## Taurochenodeoxycholic acid sulfate

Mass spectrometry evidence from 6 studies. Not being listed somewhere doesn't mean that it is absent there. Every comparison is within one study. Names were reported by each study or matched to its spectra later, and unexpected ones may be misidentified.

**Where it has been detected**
  liver (Mus musculus)	3 studies
  feces (Felis catus)	1 study
  cecal contents (Mus musculus)	1 study

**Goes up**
  feces of female C57BL/6J mice; antibiotic treatment vs untreated: quantified only in antibiotics (n=8)
  liver of C57BL/6 mice; high-fat high-sucrose diet vs low-fat low-sucrose diet: 2× (n=8)

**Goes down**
  liver of adult male C57BL/6J mice; high-fat diet vs standard diet, wild type: 1.6× (n=5)